# Metabolites of tea (Camellia sinensis) leaves carrying an empty pBI121 vector, positive-mode LC-MS

Tea plants had their third and fourth leaves transiently transformed with the empty pBI121 binary vector, serving as the control for overexpression of the chalcone synthase gene CsCHS1. Chalcone synthase starts the flavonoid pathway that produces the catechins and flavonols abundant in tea. Methanol extracts of the leaves were analysed by untargeted reversed-phase LC-MS in positive ion mode.

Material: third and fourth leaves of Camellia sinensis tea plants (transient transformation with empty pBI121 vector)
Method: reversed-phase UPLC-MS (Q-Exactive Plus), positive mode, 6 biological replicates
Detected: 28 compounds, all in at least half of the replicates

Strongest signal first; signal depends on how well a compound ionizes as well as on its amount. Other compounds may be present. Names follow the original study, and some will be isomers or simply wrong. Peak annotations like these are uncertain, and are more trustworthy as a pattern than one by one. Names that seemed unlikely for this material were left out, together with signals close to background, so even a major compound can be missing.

Caffeine; Choline; Theanine; Pheophorbide A; Tryptophan; Isoleucine; Myricetin 3-galactoside; Theobromine; Kaempferol 3-rhamnoglucoside; Adenine; Catechins; Arginine; Aspartic acid; Nicotinamide; Pyridoxine; LPC 16:0; Pyroglutamic acid; Isovitexin; Guanine; Phosphocholine; 7-Methylxanthine; Adenosine; Myricetin 3-glucoside.
Catechin; AMP; LPE 16:0; S-Adenosylmethionine; LPE 18:1.

Caffeine dominates, with its precursors theobromine and 7-methylxanthine also detected, reflecting the purine alkaloid pathway characteristic of tea. Theanine, choline and the chlorophyll breakdown product pheophorbide A are prominent as well. Signal strength in positive mode depends heavily on how readily each compound ionizes, which favours nitrogen-containing bases such as caffeine.